# Metabolites in whole brain of wild-type C57BL/6J mice (positive-mode LC-MS)

Whole brains from 12-week-old wild-type C57BL/6J mice, which served as controls in a study of a TDP-43 model of amyotrophic lateral sclerosis, were snap-frozen and extracted in methanol–water. The extracts were profiled by untargeted reversed-phase LC-MS in positive ion mode, which detects amino acids, amines, acylcarnitines and choline-containing lipids.

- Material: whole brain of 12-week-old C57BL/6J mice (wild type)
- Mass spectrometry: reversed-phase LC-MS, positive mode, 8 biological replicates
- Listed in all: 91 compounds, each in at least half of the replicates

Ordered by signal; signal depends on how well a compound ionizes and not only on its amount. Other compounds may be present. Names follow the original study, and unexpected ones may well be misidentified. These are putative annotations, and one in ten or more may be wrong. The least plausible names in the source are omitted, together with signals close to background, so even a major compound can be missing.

- PC 16:0_18:1
- LPC 16:0
- LPC 18:0
- Isoleucine
- N-Acetylaspartylglutamic acid
- CAR 16:0
- CAR 18:1
- Glutamic acid
- Arginine
- GABA
- Glutamine
- Phosphocholine
- LPE 18:0
- Carnitine
- PE 16:0_22:6
- Glucose
- CAR 2:0
- Methionine
- CAR 14:0
- Pyroglutamic acid
- Valine
- LPE 16:0
- Pantothenic acid
- Oleoyl ethanolamide
- N-Acetylneuraminic acid
- CAR 16:1
- Glutathione
- Spermidine
- Lysine
- CAR 18:2
- gamma-Glu-Glu
- Spermine
- LPC 17:0
- AMP
- 2-Aminoadipic acid
- Guanosine
- LPC 14:0
- Carnosine
- 1-Methylguanosine
- Citrulline
- CAR 12:0
- Stearoyl ethanolamide
- Glycerophosphocholine
- Sphingosine
- cis-Aconitic acid
- N6,N6,N6-Trimethyllysine
- Ergothioneine
- FAD
- Tyrosine
- Riboflavin
- 1-Methyladenosine
- Deoxycarnitine
- Leu-Pro
- LPC 15:0
- CAR 5:0
- 5'-Methylthioadenosine
- N-Acetylarginine
- Glu-Gln
- Cytidine
- Gly-Val
- N6-Acetyllysine
- Thymidine
- 4-Guanidinobutanoic acid
- Leu-Glu
- 1-Methylhistamine
- CAR 3:0
- CAR 4:0
- 1-Methylhistidine
- Ile-Pro
- Asp-Leu
- Gly-Phe
- Uridine
- Asp-Ile
- Ornithine
- Uric acid
- Pyridoxal
- Indole-3-propionic acid
- Kynurenine
- Histamine
- Leu-Leu
- Ophthalmic acid
- CAR 4:0;OH
- N-Acetylhistidine
- CAR 6:0
- CAR 8:0
- N-Acetylasparagine
- CAR 10:0
- Gly-Pro
- 5-Hydroxyindoleacetic acid
- 3-Ureidopropionic acid
- Kynurenic acid

Phosphatidylcholine and lysophosphatidylcholines rank highest. The neurotransmitter-related compounds glutamate, GABA, glutamine and N-acetylaspartylglutamate are prominent, as expected for brain tissue. The polyamines spermidine and spermine and several long-chain acylcarnitines are also detected.